# Lipid species in mouse liver by negative-ion reverse-phase LC-MS/MS

Livers from wild-type mice on standard chow were homogenised and extracted with methanol and MTBE. The lipids were separated by reverse-phase UPLC and identified by tandem mass spectrometry in negative-ion mode on an Orbitrap instrument. The samples were collected to develop and test software that annotates lipid species and their fatty acyl chains automatically. Negative-ion mode favours acidic phospholipids such as PI, PS and PG, and also detects PE and PC.

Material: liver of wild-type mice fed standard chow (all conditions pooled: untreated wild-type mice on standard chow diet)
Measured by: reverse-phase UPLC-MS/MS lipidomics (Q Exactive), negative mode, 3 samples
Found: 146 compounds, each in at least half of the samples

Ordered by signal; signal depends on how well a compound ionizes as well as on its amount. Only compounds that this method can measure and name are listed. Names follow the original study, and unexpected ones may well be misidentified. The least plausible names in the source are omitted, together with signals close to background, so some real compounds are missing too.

1. PC 16:0_18:2
2. PC 16:0_20:4
3. PI 18:0_20:4
4. PE 18:0_20:4
5. PC 18:0_20:4
6. PE 16:0_22:6
7. PC 18:0_18:2
8. PC 16:0_22:6
9. PC 16:0_18:1
10. PE 16:0_20:4
11. PE 18:1_20:4
12. PC 18:0_22:6
13. PC 18:1_20:4
14. PE 18:0_22:6
15. PC 18:1_18:2
16. PE 18:0_18:2
17. PE 18:1_22:6
18. PE 16:0_18:2
19. PE 18:1_18:2
20. SM with a 24:1 acyl chain
21. PC 18:1_22:6
22. PC 16:0_16:0
23. PS 18:0_20:4
24. PC 16:0_20:3
25. PC 18:0_18:1
26. PC 18:0_20:3
27. SM with a 16:0 acyl chain
28. PC 18:2_20:4
29. PI 16:0_20:4
30. PE 16:0_18:1
31. PC 18:2_18:2
32. SM with a 22:0 acyl chain
33. PC 16:0_22:5
34. SM with a 24:0 acyl chain
35. Cer with a 24:1 acyl chain
36. PS 18:0_22:6
37. PI 18:1_20:4
38. PC 16:0_16:1
39. SM with a 23:0 acyl chain
40. PE 16:0_22:5
41. PC 16:1_18:2
42. PI 18:0_20:3
43. PC 17:0_20:4
44. PE 18:0_20:3
45. PC 17:0_18:2
46. PG 16:0_18:1
47. PC 18:0_22:5
48. PC 16:0_18:3
49. PE 18:0_22:5
50. LPC 18:0
51. LPC 16:0
52. Cer with a 24:0 acyl chain
53. PC 16:0_20:5
54. PE 18:1_18:1
55. PE 18:0_18:1
56. SM with a 24:2 acyl chain
57. SM with a 18:0 acyl chain
58. PC 16:0_18:0
59. PE 17:0_20:4
60. PC 16:1_20:4
61. PE 16:1_20:4
62. PC 18:2_22:6
63. PE P-16:0/22:6
64. PE 16:0_20:3
65. Cer with a 22:0 acyl chain
66. Cer with a 16:0 acyl chain
67. Cer with a 23:0 acyl chain
68. PI 18:0_18:2
69. PC 18:0_20:2
70. PE 18:0_22:4
71. PE 16:1_22:6
72. PC 17:0_22:6
73. PC 20:4_20:4
74. PS 40:7
75. Cer with a 24:2 acyl chain
76. PC 20:1_20:4
77. PI 18:1_18:2
78. SM with a 20:0 acyl chain
79. LPC 20:4
80. PE 17:0_22:6
81. PS 36:4
82. PC 16:1_22:6
83. PE P-18:0/22:6
84. PC 17:0_18:1
85. PE 16:0_20:5
86. PI 38:5
87. PE 16:1_18:2
88. PE 18:2_22:6
89. LPC 18:2
90. PE 20:1_20:4
91. PI 16:0_18:2
92. PI 17:0_20:4
93. LPE 18:0
94. PC 15:0_18:2
95. PG 16:0_18:2
96. PE 17:0_18:2
97. PS 38:6
98. SM with a 22:1 acyl chain
99. LPC 18:1
100. PE 16:0_18:3
101. PG 18:0_18:2
102. LPE 16:0
103. PC 18:0_22:4
104. SM with a 23:1 acyl chain
105. PC 14:0_18:2
106. PE 16:0_16:1
107. LPE 20:4
108. PC 15:0_20:4
109. PG 18:1_22:6 | seen in 2 of 3
110. Cer with a 18:0 acyl chain
111. PI 36:3
112. PC 18:2_18:3
113. LPE 18:1
114. LPC 22:6
115. SM with a 21:0 acyl chain
116. PE P-18:1/22:6 | seen in 2 of 3
117. PE 16:0_20:1
118. PE 18:0_20:2
119. PG 18:2_22:6
120. PC 20:1_22:6
121. PE 20:4_20:4
122. PE 18:1_20:1
123. PG 18:1_18:2
124. PI 40:6 | seen in 2 of 3
125. PS 36:2
126. PC 14:0_16:0 | seen in 2 of 3
127. PG 18:1_18:1
128. SM with a 15:0 acyl chain
129. PC 17:0_20:3
130. PS 40:5 | seen in 2 of 3
131. Cer with a 20:0 acyl chain
132. PE P-18:0/18:2
133. PS 36:1 | seen in 2 of 3
134. PI 40:4 | seen in 2 of 3
135. PE 18:0_20:1
136. PE P-18:0/22:5
137. PE P-16:0/18:2 | seen in 2 of 3
138. PE 16:0_18:0
139. PE 16:0_17:1
140. PS 40:4
141. PE 16:0_16:0 | seen in 2 of 3
142. PC 16:0_17:0 | seen in 2 of 3
143. LPE 22:6 | seen in 2 of 3
144. Cer with a 22:1 acyl chain | seen in 2 of 3
145. PI 40:5 | seen in 2 of 3
146. PG 18:1_20:4 | seen in 2 of 3

The most intense species are PC, PE and PI molecules that pair a saturated 16:0 or 18:0 chain with a polyunsaturated chain, most often arachidonate (20:4) or docosahexaenoate (22:6). Sphingomyelins and ceramides carry mostly very-long 22- to 24-carbon acyl chains. Ionisation efficiency differs between lipid classes, so intensities are best compared within a class.